# TG 18:1_34:0

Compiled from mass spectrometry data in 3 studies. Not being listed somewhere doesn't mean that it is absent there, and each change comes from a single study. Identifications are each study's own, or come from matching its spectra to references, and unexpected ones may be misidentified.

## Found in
N/TERT-1 cells (Homo sapiens) [1 study]
786-O xenograft tumor (Homo sapiens with Mus musculus) [1 study]
EO771 cells (Mus musculus) [1 study]

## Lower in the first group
mouse EO771 breast cancer cells; palmitoleic acid (5 µM, 2 days) vs DMSO: 3.4x (n=3)